== Asperuloside ==

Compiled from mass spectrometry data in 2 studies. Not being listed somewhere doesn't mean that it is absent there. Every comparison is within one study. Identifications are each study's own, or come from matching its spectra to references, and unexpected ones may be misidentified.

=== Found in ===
leaf (Galium mollugo) [1 study]
fine root (Galium mollugo) [1 study]
leaf (Oldenlandia corymbosa) [1 study]
root (Oldenlandia corymbosa) [1 study]
stem (Oldenlandia corymbosa) [1 study]
flower (Oldenlandia diffusa) [1 study]
fruit (Oldenlandia diffusa) [1 study]
leaf (Oldenlandia diffusa) [1 study]
root (Oldenlandia diffusa) [1 study]
stem (Oldenlandia diffusa) [1 study]
leaf (Plantago lanceolata) [1 study]
fine root (Plantago lanceolata) [1 study]

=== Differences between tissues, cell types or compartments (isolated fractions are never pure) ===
Oldenlandia diffusa; flower vs leaf: 4.2-fold lower (n=6)
Oldenlandia diffusa; leaf vs root: 3.5-fold higher (n=6)
Oldenlandia corymbosa; stem vs root: 10-fold higher (n=6)
Oldenlandia diffusa; stem vs root: 6.6-fold higher (n=6)